== Lactic acid (entries 1 to 254 of 508) ==

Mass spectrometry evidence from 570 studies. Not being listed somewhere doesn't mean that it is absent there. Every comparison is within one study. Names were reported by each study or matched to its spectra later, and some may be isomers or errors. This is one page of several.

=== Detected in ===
blood plasma (Homo sapiens)	35 studies
blood serum (Homo sapiens)	32 studies
blood serum (Mus musculus)	30 studies
feces (Mus musculus)	26 studies
liver (Mus musculus)	18 studies
feces (Homo sapiens)	17 studies
blood plasma (Mus musculus)	10 studies
heart (Mus musculus)	9 studies
urine (Homo sapiens)	8 studies
brain (Mus musculus)	7 studies
blood serum (Rattus norvegicus)	7 studies
cultured cells (Staphylococcus aureus)	7 studies
cecal contents (Mus musculus)	6 studies
rumen fluid (Bos taurus)	5 studies
cultured cells (Escherichia coli)	5 studies
milk (Bos taurus)	4 studies
head (Drosophila melanogaster)	4 studies
cecal contents (Gallus gallus)	4 studies
bone marrow-derived macrophages (Mus musculus)	4 studies
colon contents (Mus musculus)	4 studies
gastrocnemius muscle (Mus musculus)	4 studies
cultured cells (Salmonella enterica)	4 studies
blood serum (Sus scrofa)	4 studies
saliva (Homo sapiens)	3 studies
MDA-MB-231 cells (Homo sapiens)	3 studies
RAW264.7 cells (Mus musculus)	3 studies
intestinal contents (Mus musculus)	3 studies
colon (Mus musculus)	3 studies
kidney (Mus musculus)	3 studies
blood plasma (Rattus norvegicus)	3 studies
liver (Rattus norvegicus)	3 studies
root (Arabidopsis thaliana)	2 studies
blood serum (Bos taurus)	2 studies
rumen fluid (Capra hircus)	2 studies
cultured cells (Chlamydomonas reinhardtii)	2 studies
larva (Danio rerio)	2 studies
liver (Eleutheronema tetradactylum)	2 studies
blood serum (Gallus gallus)	2 studies
colon (Homo sapiens)	2 studies
nasal lavage fluid (Homo sapiens)	2 studies
U2OS cells (Homo sapiens)	2 studies
A549 cells (Homo sapiens)	2 studies
synovial fluid (Homo sapiens)	2 studies
breast milk (Homo sapiens)	2 studies
THP-1 cells (Homo sapiens)	2 studies
cultured cells (Klebsiella pneumoniae)	2 studies
cultured cells (Komagataella phaffii)	2 studies
intestinal contents (Larimichthys crocea)	2 studies
bone marrow-derived dendritic cells (Mus musculus)	2 studies
brown adipocytes (Mus musculus)	2 studies
placenta (Mus musculus)	2 studies
tumor-associated macrophages (Mus musculus)	2 studies
hepatocellular carcinoma (Mus musculus)	2 studies
urine (Mus musculus)	2 studies
cerebral cortex (Mus musculus)	2 studies
immortalized bone marrow-derived macrophages (Mus musculus)	2 studies
quadriceps muscle (Mus musculus)	2 studies
longissimus dorsi muscle (Oryctolagus cuniculus)	2 studies
longissimus dorsi muscle (Ovis aries)	2 studies
cecal content (Rattus norvegicus)	2 studies
feces (Rattus norvegicus)	2 studies
kidney (Rattus norvegicus)	2 studies
cultured cells (Saccharomyces cerevisiae)	2 studies
cultured cells (Streptococcus pneumoniae)	2 studies
heart (Sus scrofa)	2 studies
cultured cells (Synechococcus sp.)	2 studies
agricultural soil (microbial community)	2 studies
whey (Acetobacter fabarum with Lactococcus lactis with Bos taurus)	1 study
whey (Acetobacter ghanensis with Lactococcus lactis with Bos taurus)	1 study
cultured cells (Acinetobacter baumannii)	1 study
salivary gland (Aedes aegypti)	1 study
cultured cells (Aeromonas veronii)	1 study
skin (Ahaetulla prasina)	1 study
feces (Ailuropoda melanoleuca)	1 study
cultured cells (Amphidinium sp.)	1 study
feces (Andrias davidianus)	1 study
larva (Anisakis simplex)	1 study
liver (Aquarana catesbeiana)	1 study
seedling (Arabidopsis thaliana)	1 study
seed (Arabidopsis thaliana)	1 study
cell suspension culture (Arabidopsis thaliana)	1 study
shoot (Arabidopsis thaliana)	1 study
aerial parts (Arabidopsis thaliana)	1 study
root (Arachis hypogaea)	1 study
shoot (Arachis hypogaea)	1 study
mycelium (Aspergillus fumigatus)	1 study
conidia (Aspergillus nidulans)	1 study
cultured cells (Bacteria)	1 study
taproot (Beta vulgaris)	1 study
brain (Bombus terrestris)	1 study
hemolymph (Bombus terrestris)	1 study
midgut (Bombyx mori)	1 study
whole larva (Bombyx mori)	1 study
jejunum (Bos grunniens)	1 study
jejunum (Bos grunniens with Escherichia coli)	1 study
jejunum (Bos grunniens with Escherichia coli with Pediococcus pentosaceus)	1 study
sperm (Bos javanicus)	1 study
liver (Bos taurus)	1 study
rumen epithelium (Bos taurus)	1 study
urine (Bos taurus)	1 study
mammary gland (Bos taurus)	1 study
blood plasma (Bos taurus)	1 study
mammary epithelial cells (Bos taurus)	1 study
L4/young adult (Caenorhabditis elegans)	1 study
tea infusion (Camellia sinensis)	1 study
cultured cells (Candida albicans)	1 study
biofilm (Candida albicans)	1 study
biofilm (Candida albicans with Staphylococcus aureus)	1 study
cultured cells (Candida glabrata)	1 study
blood serum (Canis lupus familiaris)	1 study
skin (Capra hircus)	1 study
leaf (Chimonobambusa quadrangularis)	1 study
Vero cells (Chlorocebus aethiops)	1 study
cultured cells (Comamonas testosteroni)	1 study
sperm (Crassostrea gigas)	1 study
oocytes (Crassostrea gigas)	1 study
CHO cells (Cricetulus griseus)	1 study
needle (Cryptomeria fortunei)	1 study
leaf (Cucumis sativus)	1 study
root (Cucurbita pepo)	1 study
hindgut (Cyprinus carpio)	1 study
hindgut (Cyprinus carpio with Aeromonas hydrophila)	1 study
intestinal contents (Cyprinus carpio)	1 study
cultured cells (Ditylum sp.)	1 study
whole body (Drosophila melanogaster)	1 study
muscle (Drosophila melanogaster)	1 study
third instar larva (Drosophila melanogaster)	1 study
cultured cells (Dunaliella sp.)	1 study
cultured cells (Edwardsiella tarda)	1 study
brain (Eleutheronema tetradactylum)	1 study
intestine (Eleutheronema tetradactylum)	1 study
leaf (Epimedium brevicornu)	1 study
leaf (Epimedium brevicornu with Aspergillus cristatus)	1 study
epidermis (Epinephelus fuscoguttatus x Epinephelus lanceolatus)	1 study
blood plasma (Equus caballus)	1 study
blood serum (Felis catus)	1 study
feces (Felis catus)	1 study
lung (Gallus gallus)	1 study
lung (Gallus gallus with Avian orthoavulavirus 1)	1 study
blood plasma (Gallus gallus)	1 study
blood plasma (Gallus gallus with Mycoplasma synoviae)	1 study
seminal plasma (Gallus gallus)	1 study
feces (Gallus gallus)	1 study
liver (Gallus gallus)	1 study
subcutaneous adipose tissue (Gallus gallus domesticus)	1 study
fruit peel (Garcinia mangostana)	1 study
fruit flesh (Garcinia mangostana)	1 study
leaf (Ginkgo biloba)	1 study
hypocotyl (Glycine max with Rhizoctonia solani)	1 study
tempeh (Glycine max with Rhizopus sp.)	1 study
leaf (Glycine soja)	1 study
root (Glycine soja)	1 study
HEK293 cells (Homo sapiens)	1 study
liver (Homo sapiens)	1 study
heart (Homo sapiens)	1 study
iPSC-derived cardiomyocytes (Homo sapiens)	1 study
HONE-1 cells (Homo sapiens)	1 study
HL-60 cells (Homo sapiens)	1 study
T47D cells (Homo sapiens)	1 study
HAP1 cells (Homo sapiens)	1 study
carotid atherosclerotic plaque (Homo sapiens)	1 study
vaginal secretion (Homo sapiens)	1 study
vagina (Homo sapiens)	1 study
HCT116 cells (Homo sapiens)	1 study
H1792 cells (Homo sapiens)	1 study
colostrum (Homo sapiens)	1 study
engineered heart tissue (Homo sapiens)	1 study
dried blood spot (Homo sapiens)	1 study
diabetic foot ulcer (Homo sapiens with Staphylococcus aureus)	1 study
THLE-2 cells (Homo sapiens)	1 study
left atrial appendage (Homo sapiens)	1 study
monocytes (Homo sapiens)	1 study
CD14+ monocytes (Homo sapiens)	1 study
thrombus (Homo sapiens)	1 study
tear fluid (Homo sapiens)	1 study
seminal plasma (Homo sapiens)	1 study
A549 cells (Homo sapiens with Alphainfluenzavirus influenzae)	1 study
786-O xenograft tumor (Homo sapiens with Mus musculus)	1 study
glioma cells (Homo sapiens)	1 study
pluripotent stem cells (Homo sapiens)	1 study
definitive endoderm (Homo sapiens)	1 study
kidney (Homo sapiens)	1 study
vitreous humor (Homo sapiens)	1 study
biliary organoids (Homo sapiens)	1 study
Hep3B cells (Homo sapiens)	1 study
podocytes (Homo sapiens)	1 study
SH-SY5Y cells (Homo sapiens)	1 study
corneal epithelial cells (Homo sapiens)	1 study
corneal epithelial cells (Homo sapiens with Panax notoginseng)	1 study
A2780/DDP cells (Homo sapiens)	1 study
iPSC-derived neurons (Homo sapiens)	1 study
bronchial epithelial lining fluid (Homo sapiens)	1 study
sputum (Homo sapiens)	1 study
Ramos cells (Homo sapiens)	1 study
colorectal cancer organoids (Homo sapiens)	1 study
B cells (Homo sapiens with Human gammaherpesvirus 4)	1 study
PC-3M cells (Homo sapiens)	1 study
ciPTEC cells (Homo sapiens)	1 study
Calu-3 cells (Homo sapiens)	1 study
skin (Homo sapiens)	1 study
HEK293T cells (Homo sapiens)	1 study
patient-derived xenograft tumor (Homo sapiens with Mus musculus)	1 study
breast tumor (Homo sapiens)	1 study
meconium (Homo sapiens)	1 study
leukocytes (Homo sapiens)	1 study
embryonic stem cells (Homo sapiens)	1 study
MIA PaCa-2 cells (Homo sapiens)	1 study
SCC13 cells (Homo sapiens)	1 study
semen (Homo sapiens)	1 study
MCF-7 cells (Homo sapiens)	1 study
HSC-3 cells (Homo sapiens)	1 study
ciPTEC-14.4 cells (Homo sapiens)	1 study
skeletal muscle (Homo sapiens)	1 study
small cell lung cancer cells (Homo sapiens)	1 study
Lu-139 xenograft tumor (Homo sapiens with Mus musculus)	1 study
xenograft tumor (Homo sapiens with Mus musculus)	1 study
glioblastoma xenograft (Homo sapiens with Mus musculus)	1 study
nasal mucus (Homo sapiens)	1 study
neuroepithelial stem cells (Homo sapiens)	1 study
H9 embryonic stem cells (Homo sapiens)	1 study
Jurkat cells (Homo sapiens)	1 study
MOLT-16 cells (Homo sapiens)	1 study
regulatory T cells (Homo sapiens)	1 study
ascending aorta (Homo sapiens)	1 study
colorectum (Homo sapiens)	1 study
OVCAR-8 cells (Homo sapiens)	1 study
786-O cells (Homo sapiens)	1 study
follicular fluid (Homo sapiens)	1 study
lung (Homo sapiens)	1 study
pancreas (Homo sapiens)	1 study
Panc 10.05 cells (Homo sapiens)	1 study
HepG2 cells (Homo sapiens)	1 study
beer residue (Hordeum vulgare with Triticum dicoccon)	1 study
grain (Hordeum vulgare)	1 study
ISE6 cells (Ixodes scapularis)	1 study
ISE6 cells (Ixodes scapularis with Anaplasma phagocytophilum)	1 study
ISE6 cells (Ixodes scapularis with Borrelia burgdorferi)	1 study
ISE6 cells (Ixodes scapularis with Rickettsia buchneri)	1 study
cultured cells (Lactiplantibacillus plantarum)	1 study
fermented milk (Lactococcus lactis with Bos taurus)	1 study
whey (Lactococcus lactis with Bos taurus)	1 study
shoot (Lotus japonicus)	1 study
forewing (Lycorma delicatula)	1 study
anterior insular cortex (Macaca fascicularis)	1 study
parietal cortex (Macaca fascicularis)	1 study
primary visual cortex (Macaca fascicularis)	1 study
hepatopancreas (Macrobrachium nipponense)	1 study
feces (Manis javanica with Manis pentadactyla)	1 study
seed (Medicago truncatula)	1 study
intestinal contents (Micropterus salmoides)	1 study
acute myeloid leukemia cells (Mus musculus)	1 study
LSK cells (Mus musculus)	1 study
lung (Mus musculus with Aspergillus fumigatus)	1 study
oral squamous cell carcinoma (Mus musculus)	1 study